# Bile acids in stool of healthy adults sampled around a course of antibiotics

Stool from healthy adults in Hong Kong was collected before, during and after a 6-day course of Augmentin (amoxicillin with clavulanate) or azithromycin, and bile acids were quantified by targeted liquid chromatography–tandem mass spectrometry. All time points are pooled here. The liver secretes primary bile acids (cholic and chenodeoxycholic acid) mostly conjugated to glycine or taurine. Gut bacteria then remove these conjugates and convert the free acids into secondary bile acids such as deoxycholic and lithocholic acid, along with oxidized and epimerized derivatives.

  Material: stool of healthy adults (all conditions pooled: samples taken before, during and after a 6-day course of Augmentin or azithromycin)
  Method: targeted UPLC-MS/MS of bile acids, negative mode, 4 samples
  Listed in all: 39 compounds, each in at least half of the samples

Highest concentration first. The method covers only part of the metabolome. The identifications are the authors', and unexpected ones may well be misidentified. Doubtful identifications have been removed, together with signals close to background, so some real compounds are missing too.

  Lithocholic acid
  12-Ketolithocholic acid
  Deoxycholic acid
  Isolithocholic acid
  Dehydrolithocholic acid
  Isodeoxycholic acid
  Ursodeoxycholic acid
  Chenodeoxycholic acid
  7-Ketolithocholic acid
  6-Ketolithocholic acid
  Lithocholic acid 3-sulfate
  Isoursodeoxycholic acid
  7-Ketodeoxycholic acid
  Cholic acid
  Allolithocholic acid
  Ursocholic acid
  7,12-Diketolithocholic acid
  Hyodeoxycholic acid
  Hyocholic acid
  3-Oxocholic acid
  3beta-Cholic acid
  beta-Muricholic acid
  omega-Muricholic acid
  Glycochenodeoxycholic acid
  Glycocholic acid
  Norcholic acid
  Allocholic acid
  Sulfolithocholylglycine
  alpha-Muricholic acid
  Glycodeoxycholic acid
  Taurocholic acid
  Murocholic acid
  Glycoursodeoxycholic acid
  Taurochenodeoxycholic acid
  Glycolithocholic acid
  Taurodeoxycholic acid
  23-Nordeoxycholic acid
  Tauroursodeoxycholic acid
  Taurolithocholic acid

Bacterially derived secondary bile acids lead the list, with lithocholic acid at the top, followed by 12-ketolithocholic and deoxycholic acid and then iso and keto forms such as isolithocholic and dehydrolithocholic acid. Glycine and taurine conjugates all sit near the bottom, consistent with extensive bacterial deconjugation in the colon. Samples taken during antibiotic treatment, when bacterial conversion may be suppressed, are pooled with pre- and post-treatment samples.